## Cardiolipin and monolysocardiolipin species in mouse RAW 264.7 macrophages

RAW 264.7, a mouse macrophage-like cell line, was grown under standard conditions and analysed repeatedly over several weeks to validate the method. Lipids were extracted and measured by reversed-phase liquid chromatography with negative-mode tandem mass spectrometry, targeting cardiolipins and monolysocardiolipins. Cardiolipin is a four-chain phospholipid made and kept in mitochondria, mainly in the inner membrane. Monolysocardiolipin, which lacks one acyl chain, is an intermediate in cardiolipin remodelling.

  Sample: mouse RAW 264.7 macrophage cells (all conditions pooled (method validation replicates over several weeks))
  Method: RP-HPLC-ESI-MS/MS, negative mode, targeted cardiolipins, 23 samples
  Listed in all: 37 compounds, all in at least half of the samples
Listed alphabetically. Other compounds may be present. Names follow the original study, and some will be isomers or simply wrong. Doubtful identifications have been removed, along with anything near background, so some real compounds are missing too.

  CL 64:2
  CL 64:3
  CL 64:4
  CL 66:2
  CL 66:3
  CL 66:4
  CL 66:5
  CL 68:2
  CL 68:3
  CL 68:4
  CL 68:5
  CL 68:6
  CL 70:3
  CL 70:4
  CL 70:5
  CL 70:6
  CL 70:7
  CL 70:8
  CL 72:4
  CL 72:5
  CL 72:6
  CL 72:7
  CL 72:8
  CL 72:9
  CL 74:10
  CL 74:11
  CL 74:6
  CL 74:7
  CL 74:8
  CL 74:9
  CL 76:11
  MLCL 52:2
  MLCL 52:3
  MLCL 52:4
  MLCL 54:3
  MLCL 54:4
  MLCL 54:5

The cardiolipins detected range from 64 to 76 total acyl carbons, with 2 to 11 double bonds. Monolysocardiolipins were found at 52 and 54 carbons. Names give only sum compositions and do not resolve the individual fatty acyl chains. The replicates are repeated measurements of one cell line taken over several weeks for method validation, not samples from independent sources.